**Effect of ampicillin on colonic content metabolites in EPA-fed mice**

Mice fed eicosapentaenoic acid (EPA) received ampicillin, a broad-spectrum beta-lactam antibiotic, and were compared with mice fed EPA alone. Colonic contents were profiled by untargeted LC-MS to identify luminal metabolites that depend on ampicillin-sensitive gut bacteria.

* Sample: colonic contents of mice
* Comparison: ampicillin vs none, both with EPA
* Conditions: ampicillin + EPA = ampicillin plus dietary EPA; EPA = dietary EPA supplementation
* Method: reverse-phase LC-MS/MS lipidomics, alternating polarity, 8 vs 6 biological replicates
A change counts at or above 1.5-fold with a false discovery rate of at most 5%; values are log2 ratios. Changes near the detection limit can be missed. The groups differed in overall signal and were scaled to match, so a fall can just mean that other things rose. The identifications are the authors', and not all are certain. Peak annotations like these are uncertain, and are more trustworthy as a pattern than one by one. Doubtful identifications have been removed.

Of 39 compounds tested, 3 were higher and 8 lower in “ampicillin + EPA” than in “EPA”.

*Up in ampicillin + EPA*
* Daidzein | +4.2, 8/8 agree
* Genistein | +3.0, 8/8 agree
* Isoleucine | +0.8, 8/8 agree

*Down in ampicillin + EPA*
* Deoxycholic acid | -6.7, 8/8 agree
* Adrenic acid | -6.5, 8/8 agree
* Adenine | -2.5, 8/8 agree
* Deoxyadenosine | -1.9, 8/8 agree
* Adenosine | -1.5, 8/8 agree
* Uracil | -1.1, 7/8 agree
* Dihomo-gamma-linolenic acid | -1.1, 7/8 agree
* Stearoyl ethanolamide | -0.6, 8/8 agree

The bacterially derived secondary bile acid deoxycholic acid drops about 100-fold. The soy isoflavones daidzein and genistein increase, fitting a loss of bacterial isoflavone metabolism. Several nucleobases and nucleosides fall.